Lipid changes in SGMS1-knockout human Huh7 hepatoma cells

Human Huh7 hepatoma cells lacking sphingomyelin synthase 1 (SGMS1, made by CRISPR editing) were compared with the parental line by targeted lipidomics. SMS1 sits in the Golgi apparatus and transfers phosphocholine from phosphatidylcholine onto ceramide, producing sphingomyelin and diacylglycerol. The study links this enzyme and its sphingomyelin products to the replication of several RNA viruses.

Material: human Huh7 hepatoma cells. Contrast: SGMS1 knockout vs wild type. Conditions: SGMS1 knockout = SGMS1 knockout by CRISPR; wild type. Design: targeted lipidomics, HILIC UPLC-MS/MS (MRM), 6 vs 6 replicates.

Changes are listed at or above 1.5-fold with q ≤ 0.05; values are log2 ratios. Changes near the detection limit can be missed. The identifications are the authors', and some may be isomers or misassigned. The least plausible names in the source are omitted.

Of 155 compounds compared, 8 were higher and 5 lower in “SGMS1 knockout” than in “wild type”.

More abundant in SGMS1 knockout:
metabolite	log2_ratio	consistent_replicates	q
LPC 18:0	+1.4	6/6	0.0001
Cer 18:1;O2/16:0	+1.2	6/6	4e-07
Cer 18:1;O2/14:0	+0.9	6/6	1e-05
LPE 16:0	+0.8	6/6	0.05
LPC 22:6	+0.7	6/6	0.04
HexCer 18:1;O2/16:0	+0.7	6/6	7e-06
HexCer 18:1;O2/18:0	+0.7	6/6	0.0001
LPC 16:0	+0.6	6/6	0.01

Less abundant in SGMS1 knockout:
molecule	log2_ratio	consistent_replicates	q
SM 18:1;O2/22:0	-3.6	6/6	8e-07
SM 18:1;O2/18:1	-2.2	6/6	4e-07
SM 18:1;O2/14:0	-2.2	6/6	1e-05
SM 18:1;O2/16:0	-2.1	6/6	0.0006
SM 18:1;O2/16:1	-1.9	6/6	2e-05

Every sphingomyelin species listed is lower in the knockout, by about 3.7- to 12-fold, with SM d18:1/22:0 the most reduced. The ceramides Cer d18:1/16:0 and d18:1/14:0 and two hexosylceramides rise, as expected when the SMS1 substrate backs up, and several lysophosphatidylcholines rise too. The knockout is one edited line compared with its parental cells.